**Lipids detected in positive ion mode in ethanolic extracts of Microchloropsis gaditana biomass**

Commercial dry biomass of the marine microalga Microchloropsis gaditana (formerly Nannochloropsis gaditana) was disrupted by freeze-thaw and ultrasound, freeze-dried and extracted with pressurised ethanol. The extract was analysed by reversed-phase liquid chromatography–tandem mass spectrometry in positive ion mode. This alga makes the betaine lipid diacylglyceryl-trimethylhomoserine (DGTS), a phosphorus-free membrane lipid, and is a known producer of eicosapentaenoic acid (EPA, 20:5).

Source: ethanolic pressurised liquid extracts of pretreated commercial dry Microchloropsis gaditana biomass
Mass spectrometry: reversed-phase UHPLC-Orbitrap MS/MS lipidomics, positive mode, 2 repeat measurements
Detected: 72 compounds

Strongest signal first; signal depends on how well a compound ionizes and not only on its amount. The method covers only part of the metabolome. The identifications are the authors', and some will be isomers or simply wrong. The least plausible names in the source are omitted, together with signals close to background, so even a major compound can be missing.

LDGTS 20:5
DGTS 16:0_16:1
DGDG 16:1_20:5
DGTS 20:5_20:5
LDGTS 16:1
LDGTS 16:0
DGDG 16:0_20:5
DGTS 16:0_20:5
DGTS 16:1_20:5
DGDG 16:0_16:1
DGTS 16:1_16:1
PC 16:0_18:2
TG 20:5_20:5_20:5
TG 14:0_16:1_18:1
TG 16:0_16:1_20:5
LDGTS 20:4
DGTS 20:4_20:5
DGTS 16:1_18:1
TG 16:1_20:5_20:5
DGTS 14:0_20:5
TG 48:1
DGDG 16:1_16:1
TG 16:0_20:5_20:5
TG 16:1_16:1_20:5
TG 16:1_16:1_16:1
LPC 16:1
LPC 18:1
DGTS 16:0_20:4
TG 14:0_16:0_16:1
TG 14:0_16:1_16:1
LDGTS 18:1
DGTS 16:1_18:2
TG 16:0_16:1_18:1
LPC 18:2
TG 16:0_16:1_18:2
DGTS 18:1_20:5
LPC 18:3
DG 16:1_20:5
LDGTS 18:2
TG 16:1_18:1_20:5
LPC 16:0
DGTS 16:0_18:1
DG 16:0_20:5
TG 16:0_16:0_20:5
TG 14:0_16:0_20:5
DGDG 16:1_16:2
TG 16:0_16:0_18:1
TG 48:0
DG 16:1_16:1
TG 16:0_18:1_20:5
DG 16:0_16:1
MGDG 16:0_18:1
DGDG 16:1_18:2
LPC 20:5
PC 36:4
PC 34:4
TG 16:1_18:1_18:1
DGDG 16:0_18:1
TG 18:2_18:3_18:3
TG 16:0_18:1_18:1
DGTS 18:1_18:1
DGDG 16:1_18:3
PC 36:5
DG 14:0_16:1
DGTS 16:0_16:0
TG 16:0_18:0_18:1
MGDG 16:0_16:0
DG 16:1_16:2
TG 18:1_18:1_18:3
DGDG 18:1_18:2
TG 46:4
DGDG 18:1_18:1

Betaine lipids dominate the signal: DGTS and its lyso form LDGTS, many carrying 20:5, head the list. EPA also appears in digalactosyl diacylglycerols and in triacylglycerols, including a species with three 20:5 chains, while other triacylglycerols are built mainly from 14:0, 16:0, 16:1 and 18:1. The replicates are repeat injections of extracts from a single biomass lot.